Barley leaf apoplastic fluid 12 h after Xanthomonas translucens pv. undulosa infiltration versus water

Leaves of barley cultivar Morex were syringe-infiltrated with Xanthomonas translucens pv. undulosa, a bacterium that colonizes the intercellular spaces of the leaf and causes water-soaked lesions, or with water as a mock control. Twelve hours later the fluid in the mesophyll intercellular spaces (the apoplast) was recovered by vacuum infiltration and centrifugation. Its small polar primary metabolites were profiled by gas chromatography–mass spectrometry after derivatization.

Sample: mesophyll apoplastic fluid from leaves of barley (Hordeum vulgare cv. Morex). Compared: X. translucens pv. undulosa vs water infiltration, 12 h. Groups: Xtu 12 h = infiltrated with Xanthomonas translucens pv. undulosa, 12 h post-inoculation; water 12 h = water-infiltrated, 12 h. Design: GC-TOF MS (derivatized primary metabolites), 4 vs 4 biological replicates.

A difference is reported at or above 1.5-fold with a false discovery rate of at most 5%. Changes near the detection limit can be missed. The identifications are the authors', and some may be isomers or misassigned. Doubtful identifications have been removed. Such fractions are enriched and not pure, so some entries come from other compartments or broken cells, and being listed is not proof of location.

Of 65 compounds compared, 1 was higher and none lower in “Xtu 12 h” than in “water 12 h”.

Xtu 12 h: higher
Compound	Fold	Same direction in	q
Citric acid	2.7×	4/4	0.04

Citric acid, a tricarboxylic acid cycle intermediate, rises. The recovered fluid carries the multiplying bacteria as well as host solutes, so the change may come from the pathogen, the plant, or both.